Lipids identified in human lung tissue from COVID-19 autopsies and uninfected controls by negative-mode LC-MS

Lung tissue was taken at autopsy from people who died of respiratory failure caused by SARS-CoV-2 infection, and from uninfected control lungs resected for pneumothorax or tumours. Frozen sections were washed free of embedding medium and treated with cold organic solvent to inactivate the virus. Lipids were then extracted and identified by reversed-phase liquid chromatography–mass spectrometry in negative ionization mode. The list pools identifications from infected and control lungs.

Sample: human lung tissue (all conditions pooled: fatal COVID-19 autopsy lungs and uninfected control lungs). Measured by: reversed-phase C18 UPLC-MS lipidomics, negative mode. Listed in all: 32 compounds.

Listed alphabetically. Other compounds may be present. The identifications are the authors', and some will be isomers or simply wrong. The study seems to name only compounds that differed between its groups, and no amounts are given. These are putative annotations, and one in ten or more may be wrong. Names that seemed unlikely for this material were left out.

  FA 14:1
  FA 16:1
  FA 20:2
  FA 20:3
  FA 20:4
  FA 22:2
  FA 22:4
  FA 22:5
  FA 22:6
  GM3 38:1;O2
  LPC 16:0
  LPC 18:1
  LPC 18:2
  LPC 20:4
  LPE O-16:0
  LPE O-18:2
  LPI 18:0
  PC 16:0_20:5
  PC 18:0_20:5
  PE 16:1_20:4
  PE 16:1_22:5
  PE 18:0_20:5
  PE P-16:0_20:5
  PE P-18:1_20:5
  PG 16:0_16:0
  PG 16:0_18:0
  PG 16:0_18:1
  PG 16:0_22:6
  PG 18:0_18:1
  PG 18:0_22:6
  PG 18:1_18:1
  SM 43:2;O2

Several phosphatidylglycerols, including PG 16:0_16:0 and PG 16:0_18:1, are typical components of pulmonary surfactant, which is rich in this lipid class. Free polyunsaturated fatty acids such as FA 20:4 and FA 22:6, and lysophospholipids such as LPC 16:0 and LPC 20:4, were also detected. Whole lung holds a good deal of blood, so some species may come partly from blood cells and plasma.